== Cer 34:2;O2 ==

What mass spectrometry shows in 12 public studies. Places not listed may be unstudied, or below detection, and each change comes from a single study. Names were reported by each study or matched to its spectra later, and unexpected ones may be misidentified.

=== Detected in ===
Huh7 cells (Homo sapiens); 1 study
A549 cells (Homo sapiens); 1 study
skin fibroblasts (Homo sapiens); 1 study
breast milk (Homo sapiens); 1 study
corneal epithelial cells (Homo sapiens); 1 study
corneal epithelial cells (Homo sapiens with Panax notoginseng); 1 study
blood serum (Homo sapiens); 1 study
semen (Homo sapiens); 1 study
esophageal squamous cell carcinoma cells (Homo sapiens); 1 study
OVCAR-8 cells (Homo sapiens); 1 study
786-O cells (Homo sapiens); 1 study
sperm (Mus musculus); 1 study
4T1 tumor (Mus musculus); 1 study
kidney (Mus musculus); 1 study